Polar metabolites in nutrient-replete Gephyrocapsa oceanica coccolithophore cells (positive-ion targeted LC-MS)

The calcifying haptophyte Gephyrocapsa oceanica was grown in seawater medium with 100 µM nitrate and 6 µM phosphate and harvested in exponential phase. Metabolites were extracted from filtered cells and quantified per cell by targeted LC-MS/MS in positive-ion mode. The cultures contained a single alga but were not axenic.

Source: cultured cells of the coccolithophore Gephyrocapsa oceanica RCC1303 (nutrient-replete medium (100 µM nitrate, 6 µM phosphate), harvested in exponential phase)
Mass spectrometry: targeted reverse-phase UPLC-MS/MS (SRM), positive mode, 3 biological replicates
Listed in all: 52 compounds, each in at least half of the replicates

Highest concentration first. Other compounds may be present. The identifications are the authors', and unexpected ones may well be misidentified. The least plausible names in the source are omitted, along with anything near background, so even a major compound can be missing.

Dimethylsulfoniopropionate
Homarine
Valine
Betaine
Leucine
GABA
Choline
Cysteine
Adenosine
UMP
Isoleucine
Glutathione disulfide
Proline
Histidine
Carnitine
Tryptophan
Glucosamine
Trehalose
S-Adenosylmethionine
N-Acetylglucosamine
Uracil
Asparagine
Chitobiose
Guanine
Ornithine
4-Amino-5-hydroxymethyl-2-methylpyrimidine
Sucrose
5'-Methylthioadenosine
Lysine
Hypoxanthine
Riboflavin
Serine
Phosphoserine
4-Amino-5-aminomethyl-2-methylpyrimidine
Cytosine
2-Aminoethylphosphonic acid
Histidinol
Hydroxyproline
Argininosuccinic acid
Kynurenine
meso-2,6-Diaminopimelic acid
Glutathione | found in 2 of 3
Homocysteine
4-Aminobenzoic acid
Biotin
Indole-3-acetic acid
Folic acid
Anthranilic acid
Folinic acid
5-Hydroxytryptophan
4-Methyl-5-thiazoleethanol
N-Acetylserotonin

Dimethylsulfoniopropionate (DMSP) and homarine dominate, followed by valine and betaine. Coccolithophores are well known as DMSP producers, and DMSP and homarine both act as compatible solutes. DMSP is also the precursor of the climate-active gas dimethyl sulfide.